## Polar metabolites identified in Cabernet Sauvignon grape berries by GC-MS across the growing season

Berries of the wine grape Vitis vinifera cv. Cabernet Sauvignon were collected from a continental-climate vineyard in Ningxia, China, at seven stages. These ran from early berry set through veraison (the onset of ripening and colouring) to more than a month past maturity. The fruit was freeze-dried and ground, and polar compounds were extracted and converted to trimethylsilyl derivatives so they could be analysed by gas chromatography-mass spectrometry. The names listed cover all stages together.

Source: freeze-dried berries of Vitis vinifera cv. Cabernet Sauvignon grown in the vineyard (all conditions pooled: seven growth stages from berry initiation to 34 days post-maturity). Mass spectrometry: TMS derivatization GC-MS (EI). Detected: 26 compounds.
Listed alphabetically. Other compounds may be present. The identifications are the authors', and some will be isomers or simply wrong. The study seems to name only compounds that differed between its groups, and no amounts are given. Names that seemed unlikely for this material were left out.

Alanine
Asparagine
Aspartic acid
Citric acid
Ethanolamine
Fructose
Fumaric acid or Maleic acid
GABA
Galacturonic acid
Gallic acid
Glutamic acid
Glyceric acid
Glycerol
Glycine
Isoleucine
Malic acid
Palmitic acid
Proline
Pyroglutamic acid
Serine
Shikimic acid
Stearic acid
Succinic acid
Tartaric acid
Threonine
Valine

Tartaric and malic acid, the two main organic acids of grape berries, are present, along with other acids of central metabolism such as citric, succinic and fumaric or maleic acid (the two isomers were not distinguished). Fructose and a set of amino acids including proline and GABA are also listed. The shikimate pathway intermediate shikimic acid and the phenolic gallic acid are also present.